## Metabolites detected in mouse liver by positive-mode LC-MS after oxaliplatin and cordycepin treatment

Female BALB/c mice received vehicle, three daily injections of the chemotherapy drug oxaliplatin, or oxaliplatin together with oral cordycepin, and their livers were analysed. Oxaliplatin can induce fatty liver through disturbed lipid handling and oxidative stress. Cordycepin, a 3'-deoxy analogue of adenosine, has reported lipid-lowering and antioxidant activity. Liver extracts were profiled by untargeted reversed-phase LC-MS in positive ion mode, and the list names the compounds detected across all groups together.

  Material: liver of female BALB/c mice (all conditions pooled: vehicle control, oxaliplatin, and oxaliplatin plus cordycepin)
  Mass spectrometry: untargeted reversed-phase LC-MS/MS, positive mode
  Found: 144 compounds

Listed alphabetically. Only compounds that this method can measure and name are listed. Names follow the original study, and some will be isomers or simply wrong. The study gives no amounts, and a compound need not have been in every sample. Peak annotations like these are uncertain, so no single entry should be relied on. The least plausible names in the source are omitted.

  1-Methyladenosine
  2-Methylbutyrylcarnitine
  3-Hydroxy-3-methylglutaric acid
  4'-Phosphopantothenic acid
  4-Guanidinobutanoic acid
  4-Pyridoxic acid
  5'-Methylthioadenosine
  7-Methylguanosine
  Adenosine
  Ala-Ile
  Ala-Phe
  Ala-Val
  Alanine
  Aspartic acid
  Biotin
  CAR 14:0
  CAR 16:0
  CAR 16:1
  CAR 3:0
  CAR 4:0
  CAR 5:0
  CAR 6:0
  Carnitine
  Carnosine
  Citrulline
  CMP
  Creatine
  Cys-Gly
  Cytidine
  Dephospho-CoA
  FAD
  FMN
  Fructose 6-phosphate
  GABA
  Gln-Phe
  Glu-Cys
  Glutamic acid
  Glutamine
  Glutarylcarnitine
  Glutathione disulfide
  Gly-Pro
  Glycerol
  Glycerophosphocholine
  GMP
  Guanosine
  Hippuric acid
  Histidine
  Hypotaurine
  Ile-Gly
  Ile-Phe
  Ile-Tyr
  Inosine
  Isoleucine
  Kynurenine
  Leu-Asp
  Leu-Glu
  Leu-Gly
  Leu-Leu
  Leu-Trp
  Leu-Val
  Linoleamide
  Linoleoyl ethanolamide
  LPC 14:0
  LPC 15:0
  LPC 16:0
  LPC 17:0
  LPC 18:0
  LPC 18:1
  LPC 18:2
  LPC 18:3
  LPC 20:1
  LPC 20:2
  LPC 20:3
  LPC 20:5
  LPC 22:4
  LPE 16:0
  LPE 16:1
  LPE 17:0
  LPE 18:1
  Lys-Asp
  Lys-Glu
  Lys-Gly
  Lys-Lys
  Lys-Phe
  Lysine
  Met-Phe
  Met-Pro
  Methionine
  N-Acetylglutamic acid
  N-Acetylglutamine
  N-Acetylmethionine
  N-Acetylneuraminic acid
  N-Acetylphenylalanine
  N-Acetyltryptophan
  N-Acetyltyrosine
  N1-Acetylspermidine
  N1-Methyl-2-pyridone-5-carboxamide
  N6-Acetyllysine
  N6-Methyllysine
  NAD+
  Ornithine
  Palmitoleoyl ethanolamide
  Palmitoylethanolamide
  Pantetheine 4'-phosphate
  Pantothenic acid
  PC 16:0_20:4
  PC 16:0_20:5
  PC 16:0_22:6
  PC 18:0_20:4
  PC 18:1_22:6
  PE 16:0_18:2
  PE 16:0_22:6
  PE 18:1_18:2
  PE 18:1_22:6
  PE 18:2_22:6
  PE P-16:0/22:6
  Phe-Ala
  Phe-Ile
  Phe-Leu
  Phenylalanine
  Picolinic acid
  Pipecolic acid
  Pro-Val
  Proline
  Putrescine
  Pyridoxal
  Pyroglutamic acid
  Riboflavin
  S-Adenosylhomocysteine
  Saccharopine
  Serine
  Spermidine
  Spermine
  Sphinganine
  Sphingosine
  Stearoyl ethanolamide
  Taurine
  Thiamine
  Thymine
  Trimethylamine N-oxide
  Tryptophan
  Tyrosine
  Uracil
  Valine

Amino acids and the urea-cycle intermediates ornithine and citrulline appear alongside carnitine and a series of acylcarnitines from CAR 3:0 to CAR 16:1, the longer of which reflect fatty acid transport into mitochondria. Polyamines (putrescine, spermidine, spermine, N1-acetylspermidine), many short peptides, and lysophosphatidylcholines are also well represented. Hippuric acid and trimethylamine N-oxide derive partly from diet and gut microbes.